== 1-O-Indol-3-ylacetyl-beta-D-glucose ==

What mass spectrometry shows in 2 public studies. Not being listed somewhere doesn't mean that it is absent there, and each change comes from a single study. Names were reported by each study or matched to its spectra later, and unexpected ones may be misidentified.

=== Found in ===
  root (Arabidopsis thaliana)  1 study
  leaf (Arabidopsis thaliana)  1 study
  leaf (Arabidopsis thaliana with Pseudomonas syringae)  1 study

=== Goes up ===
  infiltrated local rosette leaves of 4-5-week-old Arabidopsis thaliana Col-0 plants | avirulent Psm avrRpm1 vs mock infiltration (48 h), local leaves | 2.5x (n=6)
  infiltrated local rosette leaves of 4-5-week-old Arabidopsis thaliana Col-0 plants | virulent Psm ES4326 vs mock infiltration (48 h), local leaves | 2.5x (n=6)